## Serum metabolites of healthy female Holstein calves (positive-ion LC-MS)

Serum from healthy female Holstein calves, sampled once as controls in a study of naturally occurring bovine respiratory disease, was analysed by untargeted reversed-phase liquid chromatography–mass spectrometry in positive ionization mode. Annotations are putative and rely on accurate mass and fragmentation matches to databases.

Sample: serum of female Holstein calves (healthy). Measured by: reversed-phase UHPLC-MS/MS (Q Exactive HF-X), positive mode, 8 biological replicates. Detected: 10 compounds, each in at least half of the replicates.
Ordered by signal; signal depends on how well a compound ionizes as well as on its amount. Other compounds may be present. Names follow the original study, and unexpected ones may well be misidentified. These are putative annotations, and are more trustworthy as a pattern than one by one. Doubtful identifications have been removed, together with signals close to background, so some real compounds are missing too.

Phenylacetylglycine
Trimethylamine N-oxide
Enterolactone
CAR 8:0
Ser-Leu
5-Hydroxyindoleacetic acid
S1P
Phenylacetylglutamine
CAR 6:0
Indole-3-acetic acid

Phenylacetylglycine and trimethylamine N-oxide dominate. Both are host–microbe co-metabolites: phenylacetate from microbial breakdown of phenylalanine is conjugated with glycine in ruminants, and trimethylamine made by gut microbes is oxidized in the liver. Medium-chain acylcarnitines (hexanoyl- and octanoylcarnitine) and sphingosine-1-phosphate are also detected.